Polar metabolites in venous whole blood of healthy elderly people (positive-mode HILIC LC-MS)

Fasting venous blood from healthy elderly Okinawan volunteers was quenched immediately in cold methanol, capturing red-cell as well as plasma metabolites. Extracts were analysed by hydrophilic-interaction chromatography with Orbitrap mass spectrometry in positive ion mode, which suits amino acids, acylcarnitines, quaternary ammonium compounds and nucleotides. Only compounds confirmed with standards or fragmentation spectra were retained.

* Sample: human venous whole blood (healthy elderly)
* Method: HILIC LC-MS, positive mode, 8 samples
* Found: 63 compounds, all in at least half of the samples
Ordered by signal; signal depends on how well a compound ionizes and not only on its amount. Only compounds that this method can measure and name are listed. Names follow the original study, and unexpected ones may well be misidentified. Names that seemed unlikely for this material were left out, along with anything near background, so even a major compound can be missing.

rank	metabolite	found in
1	Glutathione disulfide	8/8
2	Carnitine	8/8
3	ATP	8/8
4	Ergothioneine	8/8
5	Glutamine	8/8
6	Betaine	8/8
7	CAR 2:0	8/8
8	Proline	8/8
9	Creatinine	8/8
10	Phenylalanine	8/8
11	Tryptophan	8/8
12	Arginine	8/8
13	ADP	8/8
14	Choline	8/8
15	Threonine	8/8
16	Lysine	8/8
17	Nicotinamide	8/8
18	CAR 3:0	8/8
19	Tyrosine	8/8
20	Methionine	8/8
21	Phosphocholine	8/8
22	3-Carboxypropyl trimethylammonium	8/8
23	Trimethyllysine	8/8
24	Glycerophosphocholine	8/8
25	N-Acetylglucosamine	8/8
26	Serine	8/8
27	Taurine	8/8
28	AMP	8/8
29	1-Methylhistidine	8/8
30	NAD+	8/8
31	Caffeine	8/8
32	N6-Methyllysine	8/8
33	Butyrylcarnitine	8/8
34	S-Methylergothioneine	8/8
35	3-Methylhistidine	8/8
36	Hippuric acid	8/8
37	Uric acid	8/8
38	Asparagine	8/8
39	Ophthalmic acid	8/8
40	CAR 10:0	8/8
41	CAR 8:0	8/8
42	Pantothenic acid	8/8
43	Kynurenine	8/8
44	Dimethyllysine	8/8
45	CAR 6:0	8/8
46	CDP-choline	8/8
47	Cytidine	8/8
48	Hypoxanthine	8/8
49	NADP+	8/8
50	Adenine	8/8
51	CAR 12:0	8/8
52	Phosphocreatine	8/8
53	4-Aminobenzoic acid	7/8
54	N-Acetylcarnosine	8/8
55	Dimethylguanosine	8/8
56	S-Adenosylhomocysteine	8/8
57	N-Acetylarginine	8/8
58	N2-Acetyllysine	8/8
59	CDP-ethanolamine	8/8
60	N6-Acetyllysine	8/8
61	4-Guanidinobutanoic acid	8/8
62	S-Adenosylmethionine	8/8
63	Adenosine	8/8

Red-cell metabolites are prominent: glutathione disulfide, ATP and ergothioneine, a diet-derived antioxidant taken up into erythrocytes through a dedicated transporter, rank near the top. Carnitine, acetylcarnitine and a series of shorter and medium-chain acylcarnitines appear together with betaine and other trimethylammonium compounds. Some glutathione disulfide can form by oxidation during handling, and caffeine reflects diet.